== Effect of sodium butyrate on lipids of mouse small intestinal epithelial (MSIE) cells, reverse-phase positive-mode LC-MS ==

Butyrate is a short-chain fatty acid made by gut bacteria. It serves as an energy source for intestinal epithelium and acts as a histone deacetylase inhibitor that reshapes gene expression. Mouse small intestinal epithelial (MSIE) cells were cultured with or without 2 mM sodium butyrate for two days, and the cell pellets were profiled by untargeted LC-MS/MS in reverse-phase positive-ion mode.

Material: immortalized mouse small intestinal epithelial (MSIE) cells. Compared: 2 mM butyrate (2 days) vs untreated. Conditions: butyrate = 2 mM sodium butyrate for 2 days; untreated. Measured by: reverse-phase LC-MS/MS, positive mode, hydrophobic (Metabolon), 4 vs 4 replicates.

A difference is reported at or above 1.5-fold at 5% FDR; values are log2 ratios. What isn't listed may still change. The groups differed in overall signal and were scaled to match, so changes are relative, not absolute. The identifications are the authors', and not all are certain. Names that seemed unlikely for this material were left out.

Of 201 compounds compared, 38 were higher and 18 lower in “butyrate” than in “untreated”.

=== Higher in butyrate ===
PC 20:0_20:4 (tentative): +1.9; LPC 22:4 (tentative): +1.9; LPC 22:6 (tentative): +1.8; LPC 20:2 (tentative): +1.5; LPC 20:0: +1.2; LPC 20:1 (tentative): +1.2; SM 38:2;O2 (tentative): +1.2; LPC 24:1 (tentative): +1.2; CAR 16:0: +1.1; DG 18:0_20:4 (tentative): +1.1; PC P-16:0/20:4 (tentative): +1.0; PC 18:0_22:5 (tentative): +1.0; PC 18:0_22:4 (tentative): +1.0.
LPC 18:2 (tentative): +1.0; SM 39:1;O2 (tentative): +0.9; SM 35:1;O2: +0.9; PC P-18:0/22:6 (tentative): +0.9; LPC O-18:1 (tentative): +0.9; LPC 24:0: +0.9; PE 18:0_22:4 (tentative): +0.9; LacCer 18:1;O2/16:0: +0.8; SM 38:1;O2 (tentative): +0.8; LPC P-16:0 (tentative): +0.8; CAR 18:0: +0.8; LPC 18:2: +0.8; PS 18:0_22:4 (tentative): +0.8.
DG 18:1_18:2: +0.8; LPE 20:1 (tentative): +0.7; SM 33:1;O2 (tentative): +0.7; SM 41:2;O2 (tentative): +0.7; PC P-16:0/22:6 (tentative): +0.7; SM 18:1;O2/14:0 or SM 16:1;O2/16:0 (tentative): +0.7; PC O-18:1/18:2 (tentative): +0.7; SM 18:2;O2/16:0 or SM 18:1;O2/16:1 (tentative): +0.7; LPC 18:0: +0.7; PE P-18:0/22:5 (tentative): +0.6; PC O-18:0/20:4 (tentative): +0.6; DG 18:1_20:4 (tentative): +0.6.

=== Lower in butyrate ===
HexCer 18:1;O2/24:1 (tentative): -1.6; HexCer 18:1;O2/18:0: -1.6; Heme: -1.4; PS 16:0_18:1: -1.1; PC 15:0_16:0 (tentative): -1.1; PC 14:0_16:0: -1.0; HexCer 18:1;O2/16:0: -1.0; PG 16:0_16:1 (tentative): -1.0; PE 16:0_16:1 (tentative): -1.0.
PE 16:0_20:5 (tentative): -0.9; PC 16:0_18:3 (tentative): -0.9; PC 16:0_16:0: -0.8; PC O-16:0/16:0 (tentative): -0.8; PC 15:0_18:2 (tentative): -0.7; PE 16:0_16:0 (tentative): -0.7; Cer 18:0;O2/18:0 (tentative): -0.6; PC O-16:0/18:0 (tentative): -0.6; PC 16:0_18:0: -0.6.

Lysophosphatidylcholines with long or polyunsaturated chains (22:4, 22:6, 20:0 to 24:1) and several sphingomyelins are higher after butyrate. Phospholipids built on short saturated chains are lower, including PC 14:0_16:0, PC 15:0_16:0 and PC 16:0_16:0. Three hexosylceramides are also lower, by about two- to threefold.